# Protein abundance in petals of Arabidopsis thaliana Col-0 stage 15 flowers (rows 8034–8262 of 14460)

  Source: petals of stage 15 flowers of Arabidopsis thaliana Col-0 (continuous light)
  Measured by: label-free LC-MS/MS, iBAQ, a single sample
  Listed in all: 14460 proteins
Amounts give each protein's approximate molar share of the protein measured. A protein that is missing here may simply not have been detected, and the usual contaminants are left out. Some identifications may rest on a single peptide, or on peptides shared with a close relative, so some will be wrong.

Protein RST1 (RST1): 4.8 ppm; AT1G62085: 4.8 ppm; Expressed protein (At2g38465): 4.8 ppm; Putative MO25-like protein At4g17270 (At4g17270): 4.8 ppm; Phosphoinositide phospholipase C 4 (PLC4): 4.8 ppm; Protein CHROMATIN REMODELING 4 (CHR4): 4.8 ppm; AT5G611901: 4.8 ppm; Tetraspanin-15 (TET15): 4.8 ppm; DDT domain-containing protein DDR4 (DDR4): 4.8 ppm; NADH dehydrogenase [ubiquinone] 1 alpha subcomplex subunit 8-A (At3g06310): 4.8 ppm; F-box protein SKIP22 (SKIP22): 4.8 ppm; Membrane metalloprotease ARASP, chloroplastic (ARASP): 4.8 ppm; non-specific serine/threonine protein kinase (At4g02630): 4.8 ppm; Protein transport protein SEC16B homolog (SEC16B): 4.8 ppm; Pollen Ole e 1 allergen and extensin family protein (At3g09925): 4.8 ppm; Aminotransferase ALD1, chloroplastic (ALD1): 4.8 ppm; (thale cress) hypothetical protein (At4g25770): 4.8 ppm; AT4G00800: 4.8 ppm; Quinolinate synthase, chloroplastic (QS): 4.8 ppm; AT4G16100: 4.8 ppm; At2g16405 (At2g16405): 4.8 ppm; D-isomer specific 2-hydroxyacid dehydrogenase family protein (At1g72190): 4.8 ppm; SHSP domain-containing protein (At3g22530): 4.8 ppm; AT4G14840: 4.8 ppm; Carboxypeptidase (At5g38060): 4.8 ppm; ATP-dependent DNA helicase (At4g30780): 4.8 ppm; Adenylyl-sulfate kinase 4, chloroplastic (APK4): 4.8 ppm; Chaperone protein dnaJ 6 (ATJ6): 4.8 ppm; Cleavage and polyadenylation specificity factor (CPSF) A subunit protein (At3g11960): 4.8 ppm.
U3 small nucleolar ribonucleoprotein protein IMP3 (At5g15750): 4.8 ppm; Purple acid phosphatase 7 (PAP7): 4.8 ppm; Wall-associated receptor kinase-like 14 (WAKL14): 4.8 ppm; AT3G52620: 4.8 ppm; Pumilio homolog 6, chloroplastic (APUM6): 4.7 ppm; Phosphoribosylformylglycinamidine synthase (At2g43235): 4.7 ppm; GPI-anchored adhesin-like protein (At3g14172): 4.7 ppm; Protein DA1-related 1 (DAR1): 4.7 ppm; Delta(14)-sterol reductase (FK): 4.7 ppm; Synaptotagmin-2 (SYT2): 4.7 ppm; 5'-nucleotidase (At2g38680): 4.7 ppm; Homeobox protein LUMINIDEPENDENS (LD): 4.7 ppm; Uncharacterized protein AT4g17900 (At4g17900): 4.7 ppm; At4g14145 (At4g14145): 4.7 ppm; AT4G13680: 4.7 ppm; Kinesin-like protein KIN-14M (KIN14M): 4.7 ppm; AT4g27310/M4I22_120 (At1g13990): 4.7 ppm; Protein LIKE COV 1 (LCV1): 4.7 ppm; Uncharacterized protein At1g01930 (At1g01930): 4.7 ppm; Glutamyl-tRNA reductase 1, chloroplastic (HEMA1): 4.7 ppm; Fimbrin-1 (FIM1): 4.7 ppm; Uncharacterized protein At2g12400 (At2g12400): 4.7 ppm; Ribonucleoside-diphosphate reductase small chain A (RNR2A): 4.7 ppm; E3 ubiquitin-protein ligase COP1 (COP1): 4.7 ppm; Protein PHYTOCHROME-DEPENDENT LATE-FLOWERING (PHL): 4.7 ppm; Abscisic acid receptor PYL8 (PYL8): 4.7 ppm; Large ribosomal RNA subunit accumulation protein YCED homolog 2, chloroplastic (At3g19800): 4.7 ppm; TLP-3 (At1g75030): 4.7 ppm; Dof zinc finger protein DOF1.7 (DOF1.7): 4.7 ppm.
Protein FAR1-RELATED SEQUENCE 12 (FRS12): 4.7 ppm; Uncharacterized protein At3g52050 (At3g52050): 4.7 ppm; (thale cress) hypothetical protein (At3g60260): 4.7 ppm; Phosphatidylinositol/phosphatidylcholine transfer protein SFH5 (SFH5): 4.7 ppm; Nicotinamidase 2 (NIC2): 4.7 ppm; Transcription factor bHLH60 (BHLH60): 4.7 ppm; SKP1-like protein 4 (ASK4): 4.7 ppm; Serine/threonine-protein kinase SRK2F (SRK2F): 4.7 ppm; Tetratricopeptide repeat domain-containing protein PYG7, chloroplastic (PYG7): 4.7 ppm; Transmembrane protein, putative (DUF1068) (At4g04360): 4.7 ppm; Lysine-tRNA ligase (At3g01060): 4.7 ppm; F16F4.11 protein (At1g21200): 4.7 ppm; Probable protein S-acyltransferase 19 (PAT19): 4.7 ppm; Calmodulin-binding transcription activator 4 (CAMTA4): 4.7 ppm; E3 ubiquitin-protein ligase SPL2 (SPL2): 4.7 ppm; Probable serine/threonine-protein kinase PBL16 (PBL16): 4.7 ppm; Defensin-like protein 259 (At3g24510): 4.7 ppm; Uncharacterized protein At1g78450 (At1g78450): 4.7 ppm; Serine/threonine-protein kinase PBL27 (PBL27): 4.7 ppm; RNA polymerase II transcriptional coactivator KIWI (KIWI): 4.7 ppm; AT5G43460: 4.7 ppm; Molybdate transporter 2 (MOT2): 4.7 ppm; Uncharacterized protein At1g09290 (At1g09290): 4.7 ppm; Probable receptor-like protein kinase At5g59700 (At5g59700): 4.7 ppm; RNA-binding S4 domain-containing protein (At1g53120): 4.7 ppm; Uncharacterized membrane protein At4g09580 (At4g09580): 4.7 ppm; Sphingoid long-chain bases kinase 1 (LCBK1): 4.7 ppm; RRM domain-containing protein (At1g22330): 4.7 ppm; Protein PHLOEM UNLOADING MODULATOR (PLM): 4.7 ppm.
Coiled-coil 90B-like protein (DUF1640) (At3g51090): 4.7 ppm; AT5G46190: 4.6 ppm; AT5G17270: 4.6 ppm; Ribosomal protein (At5g20180): 4.6 ppm; AT5G07980: 4.6 ppm; (thale cress) hypothetical protein (At1g14340): 4.6 ppm; Vacuolar protein sorting-associated protein 25 (VPS25): 4.6 ppm; AT5G22870: 4.6 ppm; Methyl-CpG-binding domain-containing protein 4 (MBD4): 4.6 ppm; Ammonium transporter 1 member 4 (AMT1-4): 4.6 ppm; AT5G09840: 4.6 ppm; Pentatricopeptide repeat-containing protein At5g09450, mitochondrial (At5g09450): 4.6 ppm; LIM domain protein (At5g52950): 4.6 ppm; Plant/protein (DUF793) (At1g43630): 4.6 ppm; L-type lectin-domain containing receptor kinase S.1 (LECRKS1): 4.6 ppm; GTP 3',8-cyclase, mitochondrial (CNX2): 4.6 ppm; Mitogen-activated protein kinase kinase kinase 1 (MEKK1): 4.6 ppm; AT3G47250: 4.6 ppm; Uncharacterized protein At3g49140 (At3g49140): 4.6 ppm; Protein YLS7 (YLS7): 4.6 ppm; Chromosome-partitioning protein, putative (DUF639) (At1g71240): 4.6 ppm; DExH-box ATP-dependent RNA helicase DExH11 (SKI2): 4.6 ppm; Mediator of RNA polymerase II transcription subunit 7a (MED7A): 4.6 ppm; NAD(H) kinase 1 (NADK1): 4.6 ppm; At1g75800/T4O12_2 (At1g75800): 4.6 ppm; non-specific serine/threonine protein kinase (At2g25760): 4.6 ppm; DUF724 domain-containing protein 7 (DUF7): 4.6 ppm; NHL8: 4.6 ppm; (thale cress) hypothetical protein (At3g52220): 4.6 ppm.
Triacylglycerol lipase SDP1 (SDP1): 4.6 ppm; General transcription and DNA repair factor IIH subunit TFB1-1 (TFB1-1): 4.6 ppm; Probable pectinesterase/pectinesterase inhibitor 61 (PME61): 4.6 ppm; Serine/threonine protein phosphatase 2A 59 kDa regulatory subunit B' eta isoform (B'ETA): 4.6 ppm; Chromatin assembly factor 1 subunit FAS1 (FAS1): 4.6 ppm; Neprosin PEP catalytic domain-containing protein (At5g46200): 4.6 ppm; (thale cress) hypothetical protein (At3g62920): 4.6 ppm; Bax inhibitor 1 (BI-1): 4.6 ppm; Cyclin-dependent kinase E-1 (CDKE-1): 4.6 ppm; MLO-like protein 8 (MLO8): 4.6 ppm; (thale cress) hypothetical protein (At4g05220): 4.6 ppm; NAC domain-containing protein 16 (NAC016): 4.6 ppm; Potassium transporter 4 (POT4): 4.6 ppm; Probable galactinol--sucrose galactosyltransferase 1 (RFS1): 4.6 ppm; Large ribosomal subunit protein uL30z (RPL7A): 4.6 ppm; Cellulose synthase-like protein D4 (CSLD4): 4.6 ppm; (thale cress) hypothetical protein (At3g59510): 4.6 ppm; (thale cress) hypothetical protein (At5g12120): 4.6 ppm; CAAX amino terminal protease family protein (At1g14270): 4.6 ppm; Polyadenylate-binding protein-interacting protein 10 (CID10): 4.6 ppm; Actin cytoskeleton-regulatory complex pan-like protein (At3g20350): 4.6 ppm; Cyclin-T1-4 (CYCT1-4): 4.6 ppm; Gluconokinase (At2g16790): 4.6 ppm; 2-oxoglutarate (2OG) and Fe(II)-dependent oxygenase superfamily protein (At4g16765): 4.5 ppm; Probable E3 ubiquitin ligase SUD1 (SUD1): 4.5 ppm; DNA-directed RNA polymerase III subunit RPC3 (At3g49000): 4.5 ppm; Magnesium/proton exchanger (MHX): 4.5 ppm; At2g33360 (At2g33360): 4.5 ppm; E3 ubiquitin ligase PQT3-like (At5g47430): 4.5 ppm.
Indole-3-acetic acid-amido synthetase GH3.15 (GH3.15): 4.5 ppm; Protein RALF-like 25 (RALFL25): 4.5 ppm; Defensin-like protein 241 (SCRL19): 4.5 ppm; AT4g33140/F4I10_70 (At4g33140): 4.5 ppm; D-3-phosphoglycerate dehydrogenase 3, chloroplastic (PGDH3): 4.5 ppm; DNA gyrase subunit B, chloroplastic (GYRBC): 4.5 ppm; Potassium transporter 2 (POT2): 4.5 ppm; AT5G13240: 4.5 ppm; Hyccin (At5g21050): 4.5 ppm; Phytolongin Phyl1.2 (PHYL1.2): 4.5 ppm; Sorting nexin-13 (At2g15900): 4.5 ppm; Stomatal closure-related actin-binding protein 3 (SCAB3): 4.5 ppm; GDP-mannose 4,6 dehydratase 1 (GMD1): 4.5 ppm; Transmembrane protein, putative (DUF2358) (At1g65230): 4.5 ppm; Endonuclease/exonuclease/phosphatase domain-containing protein (At4g30900): 4.5 ppm; GDT1-like protein 4 (At1g25520): 4.5 ppm; AAA-ATPase At4g25835 (At4g25835): 4.5 ppm; Lung seven transmembrane receptor family protein (At3g09570): 4.5 ppm; Pentatricopeptide repeat-containing protein MRL1, chloroplastic (MRL1): 4.5 ppm; Threonine-tRNA ligase 2 (At3g57320): 4.5 ppm; Protein BONZAI 3 (BON3): 4.5 ppm; (thale cress) hypothetical protein (At1g56420): 4.5 ppm; Protein OSB4, chloroplastic (OSB4): 4.5 ppm; NHL domain-containing protein (At1g70280): 4.5 ppm; FBD-associated F-box protein At5g56380 (At5g56380): 4.5 ppm; DNA-(apurinic or apyrimidinic site) endonuclease, chloroplastic (ARP): 4.5 ppm; Histone deacetylase 2 (HDA2): 4.5 ppm; Protein BRASSINAZOLE-RESISTANT 2 (BZR2): 4.5 ppm; At4g08940 (At4g08940): 4.5 ppm.
Protein PSK SIMULATOR 3 (PSI3): 4.5 ppm; CwfJ-like family protein (At1g56290): 4.5 ppm; At1g64300/F15H21_13 (At1g64300): 4.5 ppm; F-box protein At4g00755 (At4g00755): 4.5 ppm; Uncharacterized protein At1g05430 (At1g05430): 4.5 ppm; F2J10.10 protein (At1g50020): 4.5 ppm; 3-oxoacyl-[acyl-carrier-protein] synthase-like protein (At5g04520): 4.5 ppm; Serine/threonine-protein kinase AGC1-5 (AGC1-5): 4.5 ppm; CTF2A: 4.5 ppm; Uncharacterized protein At2g11000 (At2g11000): 4.5 ppm; RNA polymerase II C-terminal domain phosphatase-like 3 (CPL3): 4.5 ppm; 4-coumarate--CoA ligase 3 (4CL3): 4.5 ppm; AT1G63110 protein (At1g63110): 4.5 ppm; Nucleolin (At1g19990): 4.5 ppm; Dof zinc finger protein DOF3.1 (DOF3.1): 4.5 ppm; Squamosa promoter-binding-like protein 4 (SPL4): 4.5 ppm; Alpha N-terminal protein methyltransferase 1 (At5g44450): 4.4 ppm; Endoglucanase 24 (At4g39010): 4.4 ppm; Homeobox-DDT domain protein RLT1 (RLT1): 4.4 ppm; TNF receptor-associated factor homolog 1a (TRAF1A): 4.4 ppm; Ubiquitin-like-specific protease ESD4 (ESD4): 4.4 ppm; Small ribosomal subunit protein uS12cz/uS12cy (rps12-A): 4.4 ppm; AT3g23510/MEE5_5 (At3g23530): 4.4 ppm; Serine/threonine-protein phosphatase PP-X isozyme 2 (PPX2): 4.4 ppm; At2g37300 (At2g37300): 4.4 ppm; Probable hexokinase-like 2 protein (At4g37840): 4.4 ppm; Probable LRR receptor-like serine/threonine-protein kinase RKF3 (RKF3): 4.4 ppm; Probable glucan endo-1,3-beta-glucosidase BG5 (BG5): 4.4 ppm; (thale cress) hypothetical protein (At4g24590): 4.4 ppm.
Chromatin modification-related protein EAF1 A (EAF1A): 4.4 ppm; tRNA (Met) cytidine acetyltransferase, putative (DUF616) (At1g53040): 4.4 ppm; Expressed protein (At2g20410): 4.4 ppm; Sulfate transporter 1.1 (SULTR1;1): 4.4 ppm; Kinesin-like protein KIN-14D (KIN14D): 4.4 ppm; Monosaccharide-sensing protein 1 (MSSP1): 4.4 ppm; Biogenesis of lysosome-related organelles complex 1 subunit 2 (BLOS2): 4.4 ppm; At3g04640 (At3g04640): 4.4 ppm; U11/U12 small nuclear ribonucleoprotein 35 kDa protein (SNRNP35): 4.4 ppm; MACPF domain-containing protein NSL1 (NSL1): 4.4 ppm; Pentatricopeptide repeat (PPR) superfamily protein (At5g24060): 4.4 ppm; Zinc finger CCCH domain-containing protein 1 (At1g01350): 4.4 ppm; Protein IQ-DOMAIN 14 (IQD14): 4.4 ppm; Protein OBERON 2 (OBE2): 4.4 ppm; S-protein homolog (At5g04047): 4.4 ppm; Disease resistance family protein / LRR family protein (At2g34930): 4.4 ppm; Polynucleotide 3'-phosphatase ZDP (ZDP): 4.4 ppm; Protein FAR1-RELATED SEQUENCE 3 (FRS3): 4.4 ppm; Large ribosomal subunit protein mL45 (At5g27395): 4.4 ppm; AT3G62200: 4.4 ppm; Cell wall hydroxyproline-rich glycoprotein (At2g19780): 4.4 ppm; Zinc finger A20 and AN1 domain-containing stress-associated protein 4 (SAP4): 4.4 ppm; Protein PSK SIMULATOR 1 (PSI1): 4.4 ppm; Translation initiation factor IF-2, mitochondrial (At4g11160): 4.4 ppm; Glyoxylase I 4 (GLYI4): 4.4 ppm; Protein RTE1-HOMOLOG (RTH): 4.4 ppm.